# Linoleoylcholine

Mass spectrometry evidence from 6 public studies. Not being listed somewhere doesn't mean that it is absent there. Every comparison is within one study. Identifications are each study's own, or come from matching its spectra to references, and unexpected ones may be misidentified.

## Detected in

blood plasma (Homo sapiens)  3 studies
blood serum (Mus musculus)  2 studies
blood serum (Rattus norvegicus)  1 study

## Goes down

transplant recipients at acute GVHD onset vs healthy sibling donors [human EDTA blood plasma from adults in HLA-identical sibling stem cell transplant pairs]: 2x (n=26)